**Plasma lipids in late-stage steroid-induced osteonecrosis of the femoral head versus healthy controls (negative ion mode)**

Steroid-induced osteonecrosis of the femoral head follows short-term high-dose glucocorticoid treatment, which can impair blood flow and fat metabolism in the femoral head and kill bone. Stages III/IV mean that the femoral head has collapsed. Fasting EDTA plasma from patients and from healthy people seen at routine hospital check-ups was profiled by C30 reverse-phase LC-MS in negative ion mode.

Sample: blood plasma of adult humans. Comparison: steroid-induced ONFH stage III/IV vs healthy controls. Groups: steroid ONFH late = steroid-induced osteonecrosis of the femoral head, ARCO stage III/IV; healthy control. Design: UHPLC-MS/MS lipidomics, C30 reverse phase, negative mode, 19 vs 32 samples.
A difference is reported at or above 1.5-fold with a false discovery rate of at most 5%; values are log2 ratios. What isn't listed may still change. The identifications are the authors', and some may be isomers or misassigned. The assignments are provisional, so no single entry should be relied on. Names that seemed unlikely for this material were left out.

Of 80 compounds compared, none was higher and 3 lower in “steroid ONFH late” than in “healthy control”.

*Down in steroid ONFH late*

| name | log2 ratio | replicates agreeing | q |
| --- | --- | --- | --- |
| PE 18:1_22:6 | -2.1 | 18/19 | 0.0005 |
| LPE 16:0 | -0.8 | 16/19 | 0.01 |
| PI 18:0_18:1 | -0.7 | 16/19 | 0.02 |

The largest fall is in PE 18:1_22:6, a phosphatidylethanolamine carrying docosahexaenoic acid. Smaller drops are seen in LPE 16:0 and PI 18:0_18:1. Past glucocorticoid exposure may contribute to these differences as well as the bone disease.